**Bile acids in jejunal contents of unchallenged neonatal piglets**

Targeted LC-MS/MS bile acid profile of jejunal contents from piglets, enrolled at 3 days old, that were neither pretreated nor challenged with porcine epidemic diarrhea virus (PEDV). They served as healthy mock controls in a study of whether the gut bacterium Lactobacillus reuteri or the secondary bile acid hyodeoxycholic acid (HDCA) protects piglets against this coronavirus. Pigs are unusual in that hyocholic acid and its conjugates make up a large part of their bile acid pool.

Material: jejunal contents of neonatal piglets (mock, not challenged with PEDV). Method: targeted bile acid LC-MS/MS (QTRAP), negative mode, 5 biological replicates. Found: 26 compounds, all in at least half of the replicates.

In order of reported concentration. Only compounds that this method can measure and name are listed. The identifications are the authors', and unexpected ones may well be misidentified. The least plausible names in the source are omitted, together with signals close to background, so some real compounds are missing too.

• Glycohyocholic acid
• Tauro-gamma-muricholic acid
• Glycochenodeoxycholic acid
• Taurochenodeoxycholic acid
• Hyocholic acid
• Taurohyodeoxycholic acid
• Glycocholic acid
• Chenodeoxycholic acid
• Tauro-omega-muricholic acid
• Glycoursodeoxycholic acid
• Hyodeoxycholic acid
• Taurocholic acid
• beta-Muricholic acid
• Tauroursodeoxycholic acid
• Tauro-alpha-muricholic acid
• Cholic acid
• omega-Muricholic acid
• Deoxycholic acid
• Ursodeoxycholic acid
• Tauro-beta-muricholic acid
• Glycodeoxycholic acid
• Taurolithocholic acid
• Murideoxycholic acid
• Ursocholic acid
• alpha-Muricholic acid
• Taurodeoxycholic acid

Glycine-conjugated hyocholic acid leads by a wide margin, followed by tauro-gamma-muricholic acid (the taurine conjugate of hyocholic acid) and glycochenodeoxycholic acid. This pattern fits the pig's hyocholic- and chenodeoxycholic-based bile, which is mostly secreted in conjugated form. Unconjugated secondary bile acids such as hyodeoxycholic and deoxycholic acid are only minor components.